Title: Lipid changes in human OVCAR-8 ovarian carcinoma cells after MMD knockout

MMD is a Golgi-resident scaffold protein. According to the study, MMD binds the acyl-CoA synthetase ACSL4 and the lysophosphatidylinositol acyltransferase MBOAT7, increasing the flux of arachidonic acid into phosphatidylinositol (PI). Arachidonate-containing membrane lipids are the main targets of the peroxidation that drives ferroptosis. An MMD knockout clone of OVCAR-8 ovarian carcinoma cells is compared with cells carrying a non-targeting guide RNA.

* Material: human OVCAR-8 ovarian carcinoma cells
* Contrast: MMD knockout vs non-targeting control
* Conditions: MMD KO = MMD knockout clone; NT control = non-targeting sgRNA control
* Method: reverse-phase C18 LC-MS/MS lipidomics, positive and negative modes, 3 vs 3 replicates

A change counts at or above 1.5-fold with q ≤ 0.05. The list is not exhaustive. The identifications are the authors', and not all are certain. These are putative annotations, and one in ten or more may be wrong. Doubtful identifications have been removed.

Of 164 compounds tested, 12 were higher and 16 lower in “MMD KO” than in “NT control”.

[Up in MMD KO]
metabolite	factor	q
TG 18:1_18:2_22:6	4.5-fold	0.0006
PI 16:0_18:1	2.7-fold	0.0009
PE 18:1_18:2	2.7-fold	0.0006
TG 16:0_18:1_22:5	2.6-fold	0.009
CE 20:4	2.6-fold	0.002
TG 16:0_18:1_20:4	2.5-fold	0.0006
TG 18:1_18:1_22:6	2.4-fold	0.0009
TG 16:0_18:1_22:6	2.3-fold	0.0009
PE 18:1_22:4	2.1-fold	0.0006
PE P-18:1_18:1	1.9-fold	0.003
PC 16:0_18:2	1.7-fold	0.03
CE 18:2	1.6-fold	0.02

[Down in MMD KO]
name	factor	q
PI 18:0_22:5	13-fold	0.002
PE 18:0_20:3	4.9-fold	0.0005
PE P-16:0_20:3	3-fold	0.0006
PA 18:0_20:4	2.6-fold	0.005
PI 18:0_20:3	2.4-fold	0.002
PS 18:0_20:3	2.2-fold	0.02
PC 14:0_16:0	2.2-fold	0.05
TG 18:0_18:1_20:1	2.1-fold	0.003
PE P-18:0_20:3	1.9-fold	0.001
PI 18:1_20:4	1.8-fold	0.002
PE 16:0_22:6	1.7-fold	0.005
PE O-36:1	1.7-fold	0.02
TG 18:1_18:1_20:1	1.7-fold	0.02
PG 18:1_18:1	1.6-fold	0.05
TG 18:0_18:1_18:1	1.6-fold	0.02
PI 18:0_22:6	1.5-fold	0.02

The largest drops are in PI and PE species with 20:3 or 22:5 chains; PI 18:0_22:5 falls most sharply, and PI 18:1_20:4 is also reduced. Triglycerides and cholesteryl esters carrying 20:4, 22:5 or 22:6 chains are instead higher in the knockout. The knockout is a single clone compared with a bulk control, so part of the difference could be clonal.